## Metabolites identified in 'Tiegun' Chinese yam (Dioscorea polystachya) tubers by negative-mode LC-MS

Tubers of the 'Tiegun' cultivar of Chinese yam (Dioscorea polystachya) were harvested from the field at four stages between 90 and 180 days after planting. The middle and lower parts were extracted in methanol-water and analysed by reversed-phase LC-MS in negative ion mode. This page lists compounds named across all stages together.

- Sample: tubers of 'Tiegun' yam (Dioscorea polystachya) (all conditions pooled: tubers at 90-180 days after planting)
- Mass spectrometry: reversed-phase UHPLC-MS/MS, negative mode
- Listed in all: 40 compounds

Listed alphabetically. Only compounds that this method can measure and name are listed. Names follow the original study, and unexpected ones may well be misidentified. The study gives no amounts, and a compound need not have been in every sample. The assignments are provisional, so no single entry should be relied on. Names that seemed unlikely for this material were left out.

- 4-Hydroxycinnamic acid
- Abscisic acid
- Adenine
- Ala-Gly
- Allantoin
- Arabinose
- Ascorbic acid
- Azelaic acid
- Caffeoylquinic acid
- Catechin
- Citric acid
- Coumaroylquinic acid
- Ferulic acid
- Glucose
- Glucose 6-phosphate
- Inosine
- Isoquercitrin
- Leu-Glu
- Leu-Gly
- Leucine
- LPA 16:0
- LPC 18:1
- LPC 18:2
- LPC 18:3
- LPE 16:0
- LPE 18:1
- LPE 18:2
- LPE 18:3
- Malic acid
- MGMG 18:3
- NAD+
- Palmitic acid
- Shikimic acid
- Sulfate
- Threonine
- Tryptophan
- UDP-galactose
- UDP-xylose
- Uridine
- Val-Ile

The names include central metabolites such as citric and malic acids, sugars and glucose 6-phosphate, and the nucleotide sugars UDP-galactose and UDP-xylose. Phenylpropanoids such as 4-hydroxycinnamic, ferulic and caffeoylquinic acids, with their precursor shikimic acid, appear alongside the flavonoids catechin and isoquercitrin, together with several lysophospholipids and the hormone abscisic acid.